TG 16:1_32:1

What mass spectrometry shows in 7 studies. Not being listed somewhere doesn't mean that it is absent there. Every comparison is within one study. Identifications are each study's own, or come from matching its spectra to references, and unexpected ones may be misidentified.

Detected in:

* N/TERT-1 cells (Homo sapiens) [1 study]
* 786-O xenograft tumor (Homo sapiens with Mus musculus) [1 study]
* blood serum (Homo sapiens) [1 study]
* blood plasma (Homo sapiens) [1 study]
* breast cancer cell lines (Homo sapiens) [1 study]
* EO771 cells (Mus musculus) [1 study]
* blubber (Tursiops truncatus) [1 study]

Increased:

* 6 months after COVID-19 hospitalization vs healthy controls — EDTA blood plasma of adults — 1.9× (n=28)
* palmitoleic acid (5 µM, 2 days) vs DMSO — mouse EO771 breast cancer cells — 16× (n=3)